## PE 39:5

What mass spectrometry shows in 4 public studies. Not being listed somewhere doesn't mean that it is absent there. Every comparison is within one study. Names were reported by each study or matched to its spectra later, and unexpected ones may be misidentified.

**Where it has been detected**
- young adult (Caenorhabditis elegans) — 1 study
- heart left ventricle (Homo sapiens) — 1 study
- esophageal squamous cell carcinoma cells (Homo sapiens) — 1 study
- ovary (Mytilus edulis) — 1 study
- testis (Mytilus edulis) — 1 study

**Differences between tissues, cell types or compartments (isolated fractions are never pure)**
- Mytilus edulis | ovary vs testis | 6.9-fold lower (n=43)